## Metabolites and lipids detected in human iPSC-derived neural cells during neural differentiation

Neuroepithelial stem cells derived from human induced pluripotent stem cell lines were induced to differentiate into neurons by withdrawing growth factors. They were sampled at day 5, an early progenitor stage, and at day 28, a more mature stage enriched for post-mitotic neurons, either untreated or exposed to one of four antidepressants that block the serotonin transporter (fluoxetine, citalopram, sertraline or paroxetine). Cell extracts were analysed by direct-infusion electrospray mass spectrometry in positive ion mode, without chromatographic separation.

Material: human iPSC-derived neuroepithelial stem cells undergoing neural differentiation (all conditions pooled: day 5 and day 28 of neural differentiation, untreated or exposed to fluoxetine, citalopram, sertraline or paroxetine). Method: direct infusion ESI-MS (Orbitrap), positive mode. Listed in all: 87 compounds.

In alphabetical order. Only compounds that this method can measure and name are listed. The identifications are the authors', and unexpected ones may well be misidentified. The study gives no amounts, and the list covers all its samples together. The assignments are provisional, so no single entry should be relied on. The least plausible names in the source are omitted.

• Alanine
• Arginine
• Asparagine
• Aspartic acid
• CAR 16:0
• CAR 18:1
• CAR 2:0
• CAR 3:0
• CAR 4:0
• CAR 5:0
• Carnitine
• FA 16:1
• FA 18:1
• FA 18:2
• FA 20:3
• FA 20:4
• FA 22:4
• FA 22:5
• FA 22:6
• GABA
• Glucose
• Glutamic acid
• Glutamine
• Glycine
• Histidine
• Leucine or Isoleucine
• LPC 14:0
• LPC 16:0
• LPC 16:1
• LPC 18:0
• LPC 18:1
• LPC 18:2
• LPC 20:3
• LPC 20:4
• Lysine
• Methionine
• Myristic acid
• Palmitic acid
• PC 30:0
• PC 30:1
• PC 32:0
• PC 32:1
• PC 32:2
• PC 34:1
• PC 34:2
• PC 34:3
• PC 36:1
• PC 36:2
• PC 36:3
• PC 36:4
• PC 36:5
• PC 38:3
• PC 38:4
• PC 38:5
• PC 38:6
• PC 40:4
• PC 40:5
• PC 40:6
• PC O-32:0
• PC O-32:1
• PC O-34:1
• PC O-34:2
• PC O-36:5
• PC O-38:4
• PC O-38:5
• PC O-38:6
• PE 32:1
• PE 34:1
• PE 34:2
• PE 36:2
• PE 36:3
• PE 36:4
• PE 38:3
• PE 38:4
• PE 38:5
• PE 38:6
• PE 40:4
• PE 40:5
• PE 40:6
• Phenylalanine
• Proline
• Serine
• Stearic acid
• Threonine
• Tryptophan
• Tyrosine
• Valine

Most names are membrane glycerophospholipids, with many phosphatidylcholines (including ether-linked species), phosphatidylethanolamines and lysophosphatidylcholines, alongside free carnitine and short- to long-chain acylcarnitines, free fatty acids and amino acids. GABA, an inhibitory neurotransmitter, appears among them. Without chromatography, isomers are not separated, so lipids are given only as total carbon and double-bond counts, and leucine and isoleucine cannot be told apart. The samples are repeat cultures from cell lines of only four donors.